Title: Targeted organic acids in blood serum of healthy adult men

Fasting venous blood serum was collected from healthy men, who served as the control group in a study looking for blood markers of prostatitis, benign prostatic hyperplasia and prostate cancer. These men had a normal digital rectal examination and prostate ultrasound and no urinary, malignant or chronic disease. A panel of 26 organic acids was measured by targeted triple-quadrupole LC-MS in negative ion mode, using multiple reaction monitoring against authentic standards.

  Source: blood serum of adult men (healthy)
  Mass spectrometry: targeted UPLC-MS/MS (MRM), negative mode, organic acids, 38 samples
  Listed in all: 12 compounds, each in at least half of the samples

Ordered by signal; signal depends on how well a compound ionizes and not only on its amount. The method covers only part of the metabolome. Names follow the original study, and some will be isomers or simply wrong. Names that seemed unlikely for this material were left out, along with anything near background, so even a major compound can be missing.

  Lactic acid
  Citric acid
  Malonic acid
  Succinic acid
  Hippuric acid
  Ethylmalonic acid
  Sumiki's acid
  Malic acid
  Pyroglutamic acid
  Phenyllactic acid
  Glucuronic acid
  Pantothenic acid

Lactic acid and citric acid lead the list, followed by small dicarboxylic acids such as malonic and succinic acid. Several entries, including hippuric acid and 5-hydroxymethyl-2-furoic acid (Sumiki's acid), derive largely from dietary or gut-microbial precursors.